# PE P-16:0_22:5

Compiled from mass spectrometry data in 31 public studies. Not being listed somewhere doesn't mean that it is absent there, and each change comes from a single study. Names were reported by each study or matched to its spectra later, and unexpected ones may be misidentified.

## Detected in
• blood serum (Homo sapiens)	2 studies
• heart (Mus musculus)	2 studies
• liver (Mus musculus)	2 studies
• coelomic fluid (Azumapecten farreri)	1 study
• HCT116 cells (Homo sapiens)	1 study
• iPSC-derived brain organoids (Homo sapiens)	1 study
• blood plasma (Homo sapiens)	1 study
• NCI-H460 cells (Homo sapiens)	1 study
• HEC-1-B cells (Homo sapiens)	1 study
• 786-O xenograft tumor (Homo sapiens with Mus musculus)	1 study
• gingiva (Homo sapiens)	1 study
• OVCAR-8 cells (Homo sapiens)	1 study
• PANC-1 cells (Homo sapiens)	1 study
• SW1990 cells (Homo sapiens)	1 study
• breast cancer cell lines (Homo sapiens)	1 study
• EO771 cells (Mus musculus)	1 study
• blood serum (Mus musculus)	1 study
• skin wound (Mus musculus)	1 study
• blood plasma (Mus musculus)	1 study
• spleen B cells (Mus musculus)	1 study
• skin (Mus musculus)	1 study
• brain (Mus musculus)	1 study
• testis (Mus musculus)	1 study
• cerebral cortex (Mus musculus)	1 study
• blood serum (Rattus norvegicus)	1 study
• backfat (Sus scrofa)	1 study
• liver (Sus scrofa)	1 study
• blubber (Tursiops truncatus)	1 study

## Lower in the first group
• serum of adult COVID-19 patients without major comorbidities; fatal vs asymptomatic COVID-19: 1.5x (n=16)
• blood serum of adult women; breast cancer vs healthy controls: 1.5x (n=27)
• donor T follicular helper cells sorted from spleens of mouse recipients 8 days after LCMV infection; Acaca deficiency vs control, day 8 after LCMV infection: 1.6x (n=4)